HexCer 18:1;O3/26:0;O

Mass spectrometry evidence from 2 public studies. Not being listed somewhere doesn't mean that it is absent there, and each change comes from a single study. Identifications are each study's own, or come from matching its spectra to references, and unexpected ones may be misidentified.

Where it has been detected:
• seedling (Arabidopsis thaliana) — 1 study
• seed (Chenopodium album) — 1 study
• seed (Chenopodium formosanum) — 1 study
• seed (Chenopodium quinoa) — 1 study